# PE 34:0

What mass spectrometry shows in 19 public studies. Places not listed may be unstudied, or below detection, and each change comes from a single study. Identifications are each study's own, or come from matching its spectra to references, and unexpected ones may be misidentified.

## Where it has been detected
  heart (Mus musculus); 3 studies
  liver (Mus musculus); 2 studies
  colon contents (Mus musculus); 2 studies
  wing (Bombyx mori); 1 study
  adult (Caenorhabditis elegans); 1 study
  heart left ventricle (Homo sapiens); 1 study
  neuroblastoma PDX-derived organoid cells (Homo sapiens); 1 study
  breast milk (Homo sapiens); 1 study
  THP-1 macrophages (Homo sapiens); 1 study
  esophageal squamous cell carcinoma cells (Homo sapiens); 1 study
  gastrocnemius muscle (Mus musculus); 1 study
  C2C12 cells (Mus musculus); 1 study
  colon contents (Mus musculus with Toxoplasma gondii); 1 study
  feces (Mus musculus); 1 study
  brown adipose tissue (Mus musculus); 1 study
  colon contents (Mus musculus with Trichinella spiralis); 1 study
  cultured cells (Mycolicibacterium smegmatis); 1 study

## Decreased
  ApoD2 knockout vs wild type [wings of Bombyx mori pupae at stage P3]: 1.8× (n=4)